# Effect of leaving out Debaryomyces hansenii on the volatiles of a 31-day model smear cheese

A defined microbial community of lactic starter, yeasts and surface bacteria was used to ripen small cheeses made from pasteurized cow's milk. Cheese ripened without the yeast Debaryomyces hansenii was compared with cheese carrying the complete community after 31 days at 14 °C, with volatiles purged from the crushed cheese and analysed by GC-MS.

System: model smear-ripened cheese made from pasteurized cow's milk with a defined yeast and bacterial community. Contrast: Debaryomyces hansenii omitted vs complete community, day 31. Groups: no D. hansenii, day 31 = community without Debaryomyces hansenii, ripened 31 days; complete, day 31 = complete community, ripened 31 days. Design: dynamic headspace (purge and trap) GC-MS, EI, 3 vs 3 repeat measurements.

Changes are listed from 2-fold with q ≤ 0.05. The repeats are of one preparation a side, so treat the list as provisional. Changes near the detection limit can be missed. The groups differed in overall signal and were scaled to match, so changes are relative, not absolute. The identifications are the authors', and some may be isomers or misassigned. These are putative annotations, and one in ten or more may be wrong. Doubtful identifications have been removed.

Of 32 compounds tested, 9 were higher and 11 lower in “no D. hansenii, day 31” than in “complete, day 31”.

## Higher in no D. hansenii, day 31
3-Methyl-2-pentanone: 5.1×, 3/3 agree, q=2e-05; Isovaleraldehyde: 5.1×, 3/3 agree, q=2e-05; 2-Butanol: 4.3×, 3/3 agree, q=5e-05; 2-Pentanone: 3.2×, 3/3 agree, q=0.0003; Pentyl isobutyrate: 3.2×, 3/3 agree, q=0.005; Isoamyl alcohol: 2.7×, 3/3 agree, q=0.0001; Diacetyl: 2.5×, 3/3 agree, q=0.0002; 2-Methylpropanal: 2.4×, 3/3 agree, q=0.001; Dimethyl disulfide: 2×, 3/3 agree, q=0.0009.

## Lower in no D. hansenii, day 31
Isobutyl acetate: 9.3×, 3/3 agree, q=2e-05; 2-Methylbutyl acetate: 4.9×, 3/3 agree, q=7e-05; Ethanol: 3.8×, 3/3 agree, q=0.0003; Isoamyl acetate: 3.3×, 3/3 agree, q=0.0001; Heptanal: 2.5×, 3/3 agree, q=0.002; 1-Propanol: 2.3×, 3/3 agree, q=0.006; Dimethyl sulfide: 2.3×, 3/3 agree, q=0.008; Dimethyl trisulfide: 2.2×, 3/3 agree, q=0.008; Pentyl propionate: 2.1×, 3/3 agree, q=0.003.

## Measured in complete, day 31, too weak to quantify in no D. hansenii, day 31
Octanal: 3/3 replicates; Methyl propyl disulfide: 3/3 replicates.

Ethanol and acetate esters (isobutyl acetate, 2-methylbutyl acetate, isoamyl acetate) were lower without the yeast, whereas branched-chain aldehydes (isovaleraldehyde, 2-methylpropanal) and isoamyl alcohol were higher. Sulfur volatiles moved in both directions, with dimethyl disulfide up and dimethyl sulfide and dimethyl trisulfide down. Replicate basins share one batch of milk and inoculum, so they are repeat measurements rather than independent batches.